**TG O-56:4**

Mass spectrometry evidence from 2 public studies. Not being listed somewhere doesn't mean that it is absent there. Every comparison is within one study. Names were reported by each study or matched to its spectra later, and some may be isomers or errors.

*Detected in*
breast milk (Homo sapiens)	1 study
ovary (Mytilus edulis)	1 study
testis (Mytilus edulis)	1 study

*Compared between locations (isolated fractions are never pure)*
Mytilus edulis; ovary vs testis: 4.8-fold higher (n=43)